Tyr-Phe

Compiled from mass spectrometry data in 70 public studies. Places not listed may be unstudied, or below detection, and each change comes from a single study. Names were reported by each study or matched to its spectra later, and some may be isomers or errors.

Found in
- feces (Mus musculus) [9 studies]
- feces (Homo sapiens) [4 studies]
- colon contents (Mus musculus) [4 studies]
- saliva (Homo sapiens) [2 studies]
- intestinal contents (Larimichthys crocea) [2 studies]
- liver (Mus musculus) [2 studies]
- cecal contents (Mus musculus) [2 studies]
- intestinal contents (Acrossocheilus fasciatus) [1 study]
- cultured cells (Alexandrium pacificum) [1 study]
- feces (Andrias davidianus) [1 study]
- whole plant (Arabidopsis thaliana) [1 study]
- fruiting body (Auricularia heimuer) [1 study]
- jejunum (Bos grunniens) [1 study]
- jejunum (Bos grunniens with Escherichia coli) [1 study]
- jejunum (Bos grunniens with Escherichia coli with Pediococcus pentosaceus) [1 study]
- jejunal contents (Bos taurus) [1 study]
- feces (Bos taurus) [1 study]
- antler tip mesenchyme (Cervus nippon) [1 study]
- seed (Chenopodium album) [1 study]
- seed (Chenopodium quinoa) [1 study]
- pistil (Clematis) [1 study]
- sperm (Crassostrea gigas) [1 study]
- oocytes (Crassostrea gigas) [1 study]
- CHO cells (Cricetulus griseus) [1 study]
- bulbil (Dioscorea polystachya) [1 study]
- cultured cells (Escherichia coli) [1 study]
- cecal contents (Gallus gallus) [1 study]
- cecum (Gallus gallus) [1 study]
- jejunal contents (Gallus gallus) [1 study]
- colorectal tumor (Homo sapiens) [1 study]
- vagina (Homo sapiens) [1 study]
- blood plasma (Homo sapiens) [1 study]
- diabetic foot ulcer (Homo sapiens with Staphylococcus aureus) [1 study]
- biliary organoids (Homo sapiens) [1 study]
- intestinal contents (Micropterus salmoides) [1 study]
- tumor-associated macrophages (Mus musculus) [1 study]
- intestinal contents (Mus musculus) [1 study]
- intestine (Mus musculus) [1 study]
- colonic contents (Mus musculus) [1 study]
- gut contents (Mus musculus) [1 study]
- cultured cells (Nostoc sp.) [1 study]
- rumen fluid (Ovis aries) [1 study]
- mycelium (Penicillium italicum) [1 study]
- leaf (Piper sarmentosum) [1 study]
- flower (Piper sarmentosum) [1 study]
- root (Piper sarmentosum) [1 study]
- stem (Piper sarmentosum) [1 study]
- feces (Rattus norvegicus) [1 study]
- colon (Rattus norvegicus) [1 study]
- intestinal contents (Siniperca chuatsi) [1 study]
- sausage (Sus scrofa) [1 study]
- mycelium (Verticillium dahliae) [1 study]
- fermented vegetable (microbial community with Brassica napus with Allium chrysanthum) [1 study]
- stinky tofu brine (microbial community with Glycine max) [1 study]

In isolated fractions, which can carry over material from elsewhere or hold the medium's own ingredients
- cell suspension culture, soluble fraction (Arabidopsis thaliana) [1 study]
- cultured cells, culture medium (Enterococcus faecium) [1 study]
- cultured cells, culture medium (Lacticaseibacillus rhamnosus) [1 study]
- cultured cells, culture medium (Limosilactobacillus fermentum) [1 study]

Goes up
- fermentation day 15 vs day 0, in Huang Suan fermented vegetable made from young rapeseed pods and Allium chrysanthum: 1.7-fold (n=3)
- fermentation day 20 vs day 0, in Huang Suan fermented vegetable made from young rapeseed pods and Allium chrysanthum: 1.8-fold (n=3)
- storage at 20 °C for 4 days vs day 0, in preservative-free low-temperature pork sausage in natural porcine casing: 21-fold (n=6)
- storage at 20 °C for 6 days vs day 0, in preservative-free low-temperature pork sausage in natural porcine casing: 54-fold (n=6)
- storage at 20 °C for 8 days vs day 0, in preservative-free low-temperature pork sausage in natural porcine casing: 51-fold (n=6)
- storage at 20 °C for 10 days vs day 0, in preservative-free low-temperature pork sausage in natural porcine casing: 54-fold (n=6)
- storage at 20 °C for 12 days vs day 0, in preservative-free low-temperature pork sausage in natural porcine casing: 68-fold (n=6)
- 45 days vs 0 days of fermentation, in Changsha stinky tofu fermentation brine: 4.1-fold (n=6)
- super-premium vs standard quality wines, in experimental Cabernet Sauvignon red wines from Chilean vineyards: 6.5-fold (n=7)
- premium vs standard quality wines, in experimental Cabernet Sauvignon red wines from Chilean vineyards: 3.9-fold (n=10)

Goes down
- cefaclor exposure vs no antibiotic, in feces of male C57BL/6J mice: 1.5-fold (n=10)